## Metabolites in medium from human Ect1/E6E7 ectocervical cells cocultured with Gardnerella vaginalis

Ect1/E6E7 ectocervical epithelial cells, immortalized with HPV16 E6/E7, were exposed to live Gardnerella vaginalis at about 10^7 colony-forming units per well for 24 hours in antibiotic-free keratinocyte serum-free medium. G. vaginalis is an anaerobe that is enriched in Lactobacillus-poor vaginal communities and bacterial vaginosis and can damage the epithelial barrier. The collected medium contains compounds made or consumed by both the human cells and the bacteria, and these cannot be assigned to one source.

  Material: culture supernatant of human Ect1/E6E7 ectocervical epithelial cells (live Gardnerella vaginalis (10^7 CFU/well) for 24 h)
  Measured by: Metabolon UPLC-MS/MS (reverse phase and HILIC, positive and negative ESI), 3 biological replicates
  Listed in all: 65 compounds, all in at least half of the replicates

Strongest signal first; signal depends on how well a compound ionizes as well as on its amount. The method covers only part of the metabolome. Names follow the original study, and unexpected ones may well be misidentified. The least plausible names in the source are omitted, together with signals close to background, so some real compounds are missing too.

Lactic acid; Ornithine; N-Acetylglutamic acid; Ketoleucine; 3-Methyl-2-oxobutanoic acid; Cysteine-glutathione disulfide; Malic acid; Glycerophosphoethanolamine; 5'-Methylthioadenosine; N1-Acetylspermidine.
ADMA or SDMA; 2-Hydroxy-3-methylbutyric acid; Orotic acid; Citric acid; N-Acetylaspartic acid; 3-Hydroxyisovaleric acid; Imidazoleacetic acid; Fumaric acid; 2-Hydroxyisocaproic acid; 3-Hydroxybutyric acid.
Spermidine; Butyric acid or Isobutyric acid; 3-Hydroxy-3-methylglutaric acid; N-Acetylalanine; Glycerophosphoserine (tentative); Deoxyuridine; 3-Methyl-2-oxovaleric acid; Thymine; 3-Hydroxyisobutyric acid; NAD+.
CMP; Guanidoacetic acid; N-Lactoylleucine; Argininosuccinic acid; 3-Hydroxyhexanoic acid; N-Lactoylvaline; Guanosine; 3'-AMP; 4-Hydroxyphenylpyruvic acid; Phosphoenolpyruvic acid.
7-Methylguanine: found in 2 of 3; N-Formylmethionine; Glycerophosphoglycerol; Isovaleric acid; GMP; Dihydroorotic acid; 3'-GMP; CAR 4:0;OH: found in 2 of 3; Guanine; Glycerophosphoinositol (tentative).
2'-O-Methylcytidine: found in 2 of 3; 1-Methyladenine: found in 2 of 3; N-Acetylproline: found in 2 of 3; Galactonic acid: found in 2 of 3; NMN; Cyclo(His-Pro): found in 2 of 3; Trimethylamine N-oxide; 3-Phosphoglyceric acid: found in 2 of 3; Pantoic acid; LPC 16:0: found in 2 of 3.
Inosine; Indolelactic acid: found in 2 of 3; 4-Hydroxyphenyllactic acid: found in 2 of 3; N-Lactoyl-phenylalanine; 2'-O-Methyluridine: found in 2 of 3.

Lactate and ornithine head the list, followed by N-acetylglutamate, branched-chain keto acids and cysteine-glutathione disulfide. Spermidine and N1-acetylspermidine are detected, along with glycerophosphoethanolamine, NAD+ and several nucleotides (CMP, GMP, 3'-GMP), which may be released from damaged host cells or from the bacteria.